== Polar metabolites in human 786-O clear cell renal carcinoma cells (non-targeting sgRNA control) ==

786-O is a human clear cell renal cell carcinoma line that lacks functional VHL. These control cells carry a non-targeting CRISPR guide and were profiled for polar metabolites by hydrophilic interaction chromatography and mass spectrometry. They serve as the reference for cells lacking MMD, a Golgi scaffold protein that promotes arachidonic acid incorporation into phospholipids and susceptibility to ferroptosis.

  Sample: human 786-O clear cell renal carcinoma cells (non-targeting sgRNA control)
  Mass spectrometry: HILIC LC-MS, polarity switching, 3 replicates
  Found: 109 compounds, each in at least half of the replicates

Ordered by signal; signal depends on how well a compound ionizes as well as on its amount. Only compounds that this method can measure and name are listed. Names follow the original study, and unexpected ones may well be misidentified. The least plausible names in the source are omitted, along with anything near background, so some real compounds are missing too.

1. Glycerophosphocholine
2. Creatine
3. 1-Methylnicotinamide
4. Phosphocholine
5. Proline
6. Pantothenic acid
7. Glutathione
8. Glutamine
9. Glutamic acid
10. Carnitine
11. Malic acid
12. Arginine
13. Acetyl-CoA
14. CAR 5:0
15. Citric acid
16. Betaine
17. Lactic acid
18. 2-Oxoglutaric acid
19. CAR 4:0
20. Taurine
21. Alanine
22. Isoleucine
23. CAR 3:0
24. Hydroxyproline
25. NAD+
26. Leucine
27. Phenylalanine
28. Aspartic acid
29. Creatinine
30. S-Adenosylmethionine
31. Valine
32. Methionine
33. beta-Alanine
34. Glutathione disulfide
35. Histidine
36. Asparagine
37. ATP
38. Tyrosine
39. N-Acetylserine
40. Hypotaurine
41. Glyceraldehyde 3-phosphate
42. UDP-hexose
43. Choline
44. Tryptophan
45. UDP-N-acetylglucosamine
46. Dihydroxyacetone phosphate
47. Nicotinamide
48. Xanthine
49. Citrulline
50. UTP
51. Lysine
52. Threonine
53. Carbamoylaspartic acid
54. N-Acetylglutamic acid
55. N6-Acetyllysine
56. ADP
57. Succinic acid
58. Pyruvic acid
59. N-Acetylmethionine
60. 5'-Methylthioadenosine
61. N-Acetylornithine
62. 2-Aminoadipic acid
63. Serine
64. 3-Phosphoglyceric acid
65. Glucose 6-phosphate
66. Guanine
67. Allantoin
68. Phosphoenolpyruvic acid
69. N-Acetylglutamine
70. Pipecolic acid
71. CTP
72. Uric acid
73. Adenosine
74. Ornithine
75. Fructose 1,6-bisphosphate
76. Glycine
77. Glycerol 3-phosphate
78. UDP
79. GTP
80. Hexose phosphate
81. Carnosine
82. Argininosuccinic acid
83. S-Adenosylhomocysteine
84. Fumaric acid
85. AMP
86. Glucose
87. Dihydroorotic acid
88. CAR 2:0
89. GDP
90. Cystathionine
91. NADPH
92. Ribose 1-phosphate
93. NADP+
94. Kynurenine
95. Phosphoethanolamine
96. Kynurenic acid
97. CDP
98. Sedoheptulose 7-phosphate
99. Orotic acid
100. dTTP
101. UMP
102. Pseudouridine
103. GMP
104. IMP
105. CMP
106. Folic acid
107. NADH
108. ADP-ribose
109. cAMP

Choline-pathway metabolites glycerophosphocholine and phosphocholine rank near the top, alongside creatine and glutathione. The methylation product 1-methylnicotinamide is also prominent; it is made by nicotinamide N-methyltransferase, an enzyme often highly expressed in clear cell renal carcinoma.